Title: 2-Piperidone

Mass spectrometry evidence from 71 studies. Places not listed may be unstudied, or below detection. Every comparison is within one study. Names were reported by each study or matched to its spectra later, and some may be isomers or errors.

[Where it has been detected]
- feces (Homo sapiens) | 14 studies
- blood plasma (Homo sapiens) | 13 studies
- feces (Mus musculus) | 10 studies
- blood serum (Homo sapiens) | 6 studies
- urine (Homo sapiens) | 4 studies
- breast milk (Homo sapiens) | 2 studies
- blood plasma (Mus musculus) | 2 studies
- cecal contents (Mus musculus) | 2 studies
- blood serum (Mus musculus) | 2 studies
- taproot (Beta vulgaris) | 1 study
- jejunal contents (Bos taurus) | 1 study
- rumen fluid (Capra hircus) | 1 study
- feces (Felis catus) | 1 study
- saliva (Homo sapiens) | 1 study
- colostrum (Homo sapiens) | 1 study
- skin (Homo sapiens) | 1 study
- meconium (Homo sapiens) | 1 study
- pancreas (Homo sapiens) | 1 study
- colon contents (Mus musculus) | 1 study
- feces (Mus musculus with Rhizopus microsporus) | 1 study
- feces (Mus musculus with Limosilactobacillus fermentum) | 1 study
- liver (Mus musculus) | 1 study
- colon (Rattus norvegicus) | 1 study
- feces (Rattus norvegicus) | 1 study
- urine (Rattus norvegicus) | 1 study
- cecal contents (Rattus norvegicus) | 1 study
- blood serum (Sus scrofa) | 1 study
- feces (Sus scrofa) | 1 study
- supragingival dental plaque (microbial community with Homo sapiens) | 1 study
- stinky tofu brine (microbial community with Glycine max) | 1 study

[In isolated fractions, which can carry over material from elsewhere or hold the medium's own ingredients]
- cultured cells, culture medium (Enterococcus faecalis) | 1 study
- cultured cells, culture medium (Morganella morganii) | 1 study
- cultured cells, culture medium (Proteus mirabilis) | 1 study
- cultured cells, culture medium (Providencia stuartii) | 1 study

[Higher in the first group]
- hepatocellular carcinoma vs healthy donors [human blood plasma]: 3.8x (n=35)
- benign hepatic lesions vs healthy donors [human blood plasma]: 3x (n=35)
- 15 days vs 0 days of fermentation [Changsha stinky tofu fermentation brine]: 37x (n=6)
- 30 days vs 0 days of fermentation [Changsha stinky tofu fermentation brine]: 56x (n=6)
- 45 days vs 0 days of fermentation [Changsha stinky tofu fermentation brine]: 33x (n=6)
- 60 days vs 0 days of fermentation [Changsha stinky tofu fermentation brine]: 27x (n=6)

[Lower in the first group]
- transplant recipients at acute GVHD onset vs healthy sibling donors [human EDTA blood plasma from adults in HLA-identical sibling stem cell transplant pairs]: 1.8x (n=26)
- cigarette smoke exposure vs none, 2 weeks [urine of Sprague-Dawley rats]: 1.8x (n=10)